High-fat diet versus chow in hearts of 10-month-old leptin-deficient ob/ob mice: nucleotides, acyl-CoAs and oxidative stress markers

Leptin-deficient ob/ob mice overeat and become obese and insulin resistant. Here they were fed either standard chow or a high-fat diet and aged to 10 months. Heart ventricles were taken after a short fast, and a targeted panel of nucleotides, coenzyme A esters, glutathione and oxidative damage markers such as 8-oxoguanine was measured by LC-MS/MS.

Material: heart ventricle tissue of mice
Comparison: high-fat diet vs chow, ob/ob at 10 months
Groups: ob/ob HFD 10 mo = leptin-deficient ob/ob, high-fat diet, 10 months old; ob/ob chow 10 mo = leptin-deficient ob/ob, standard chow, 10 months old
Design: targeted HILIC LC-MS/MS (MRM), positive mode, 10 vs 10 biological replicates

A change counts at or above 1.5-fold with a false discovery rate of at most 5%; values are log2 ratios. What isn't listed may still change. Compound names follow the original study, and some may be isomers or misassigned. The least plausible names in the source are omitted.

Of 27 compounds tested, 3 were higher and 2 lower in “ob/ob HFD 10 mo” than in “ob/ob chow 10 mo”.

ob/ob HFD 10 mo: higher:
GTP	+1.3, 10/10 agree
Oxoguanine	+0.7, 10/10 agree
UMP	+0.7, 9/10 agree

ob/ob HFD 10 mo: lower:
Acetyl-CoA	-1.9, 10/10 agree
Malonyl-CoA	-0.9, 9/10 agree

Acetyl-CoA and malonyl-CoA are both lower on the high-fat diet. 8-Oxoguanine, a product of oxidative damage to guanine, is 1.7-fold higher, and GTP and UMP are also higher.